## Fecal metabolites of people with MASLD before spirulina supplementation (HILIC, negative ion mode)

Stool was collected from adults with metabolic dysfunction-associated steatotic liver disease (MASLD) before an eight-week course of the microalga spirulina taken as a dietary supplement. Polar metabolites were extracted and profiled by untargeted hydrophilic-interaction liquid chromatography with mass spectrometry in negative ion mode. Stool metabolites come from diet, host secretions and the gut microbiota, which ferments undigested material and modifies bile acids.

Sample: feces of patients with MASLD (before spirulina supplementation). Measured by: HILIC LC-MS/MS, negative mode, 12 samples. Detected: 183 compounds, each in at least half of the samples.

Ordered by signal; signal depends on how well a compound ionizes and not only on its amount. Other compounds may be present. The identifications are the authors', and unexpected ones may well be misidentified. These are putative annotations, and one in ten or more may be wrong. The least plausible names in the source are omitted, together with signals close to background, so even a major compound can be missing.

rank	molecule
1	Oleic acid
2	Palmitic acid
3	Deoxycholic acid
4	Butyric acid
5	Isovaleric acid
6	3-(3-Hydroxyphenyl)propanoic acid
7	Lithocholic acid 3-sulfate
8	Pentadecanoic acid
9	7-Ketolithocholic acid
10	Dihomo-gamma-linolenic acid
11	7-Ketodeoxycholic acid
12	2-Hydroxy-3-methylbutyric acid
13	Palmitoleic acid
14	Hydrocinnamic acid
15	Inosine
16	Pyruvic acid
17	Propionic acid
18	Hydroxyisocaproic acid
19	alpha-Linolenic acid
20	FA 20:1
21	Arachidonic acid
22	N-Acetylaspartic acid
23	Uridine
24	FA 20:2
25	Heptadecanoic acid
26	N-Acetylglutamic acid
27	Myristic acid
28	Xanthine
29	Docosapentaenoic acid
30	Phenyllactic acid
31	Phenylacetic acid
32	13-HODE
33	Uracil
34	Dehydrolithocholic acid
35	Leu-Leu
36	Leu-Val
37	1-Methylxanthine
38	Pantoic acid
39	LPE 18:1
40	Nonanoic acid
41	Caproic acid
42	Picolinic acid
43	FA 22:6
44	Valine
45	Leucine
46	Taurocholic acid
47	Enterolactone
48	2-Hydroxybutyric acid
49	Quercetin
50	PG 16:0_18:2
51	PE 16:0_18:1
52	4-Hydroxyphenylacetic acid
53	5-Hydroxyindoleacetic acid
54	Ala-Ala
55	Benzoic acid
56	PG 16:0_18:1
57	3-Methyl-2-oxovaleric acid
58	Glycodeoxycholic acid
59	Leu-Phe
60	Hydroxyphenyllactic acid
61	Pantothenic acid
62	Lactic acid
63	4-Hydroxybenzoic acid
64	3-Hydroxy-3-methylglutaric acid
65	Indole-3-propionic acid
66	Methylimidazoleacetic acid
67	2-Hydroxyglutaric acid
68	Phenol sulfate
69	3-Hydroxypropionic acid
70	3-Hydroxybutyric acid
71	Kynurenic acid
72	Malic acid
73	Methylsuccinic acid
74	LPE 16:1
75	2-Oxoglutaric acid
76	Homovanillic acid
77	Deoxyinosine
78	Glutaric acid
79	LPE 18:2
80	Thymidine
81	Val-Val
82	Ile-Met
83	2-Methylbutyrylglycine
84	2-Aminobutyric acid
85	Taurodeoxycholic acid
86	Salicylic acid
87	Phe-Val
88	Met-Phe
89	1,7-Dimethyluric acid
90	Indolelactic acid
91	Azelaic acid
92	Gly-Ile
93	Thr-Leu
94	Sucrose
95	Glu-Ala
96	myo-Inositol
97	Tyrosine
98	Tetradecanedioic acid
99	Lauric acid
100	Glucuronic acid
101	Dihydroferulic acid
102	Isobutyrylglycine
103	Lys-Val
104	Thymine
105	Val-Met
106	Fructose
107	Quinic acid
108	Malonic acid
109	Ala-Ile
110	Glu-Val
111	N6-Acetyllysine
112	Glycolic acid
113	Pyroglutamic acid
114	Gly-Val
115	Guanosine
116	Methionine
117	Glu-Leu
118	Indole-3-acetic acid
119	Pipecolic acid
120	Caprylic acid
121	PE 18:0_20:4
122	Rhamnose
123	Raffinose
124	Glyceric acid
125	Sebacic acid
126	N-Acetylalanine
127	Citric acid
128	Gluconic acid
129	Capric acid
130	Cytidine
131	2-Aminoadipic acid
132	Orotic acid
133	N-Acetylneuraminic acid
134	Ala-Phe
135	Citrulline
136	Dihydrouracil
137	Val-Asp
138	Deoxyuridine
139	Thr-Ala
140	Histidine
141	Gly-Pro
142	Thr-Phe
143	Val-Pro
144	Pimelic acid
145	Ser-Glu
146	Allantoin
147	Suberic acid
148	Glycerophosphoethanolamine
149	Asp-Pro
150	Ala-Asp
151	Pseudouridine
152	Biliverdin
153	gamma-Glu-Gln
154	N-Acetylmuramic acid
155	Val-Tyr
156	Thr-Glu
157	Ser-Pro
158	Ile-Pro
159	Ser-Ala
160	Deoxyguanosine
161	Oxalic acid
162	Phenylacetylglutamine
163	Thr-Thr
164	Acetylglycine
165	4-Acetamidobutanoic acid
166	Ala-Ser
167	Thr-Pro
168	Threonic acid
169	Val-Glu
170	Ile-Lys
171	Ala-Gly
172	N2-Acetylornithine
173	gamma-Glu-Glu
174	Asn-His
175	Tiglylglycine
176	Phosphate
177	Saccharopine
178	Thr-Ser
179	Met-Thr
180	Glu-Phe
181	Quinolinic acid
182	Urocanic acid
183	Arabitol

Long-chain fatty acids such as oleic and palmitic acid lead the list. Below them come the secondary bile acid deoxycholic acid, the branched- and short-chain fermentation acids butyric and isovaleric acid, and other bacterially modified bile acids, including lithocholic acid 3-sulfate and 7-ketolithocholic acid. 2-Hydroxy-3-methylbutyric acid, a valine-derived hydroxy acid that gut microbes can produce, is also detected.